## TG 16:0_36:3

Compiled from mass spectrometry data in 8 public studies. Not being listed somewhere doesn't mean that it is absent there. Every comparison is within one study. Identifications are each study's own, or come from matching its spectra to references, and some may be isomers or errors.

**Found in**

  N/TERT-1 cells (Homo sapiens)	1 study
  786-O xenograft tumor (Homo sapiens with Mus musculus)	1 study
  lung (Homo sapiens)	1 study
  blood serum (Homo sapiens)	1 study
  blood plasma (Homo sapiens)	1 study
  breast cancer cell lines (Homo sapiens)	1 study
  EO771 cells (Mus musculus)	1 study

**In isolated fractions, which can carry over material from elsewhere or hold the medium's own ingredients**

  BV-2 cells, culture medium (Mus musculus)	1 study

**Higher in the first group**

  EDTA blood plasma of adults | acute COVID-19 (at hospital admission) vs healthy controls | 1.6x (n=28)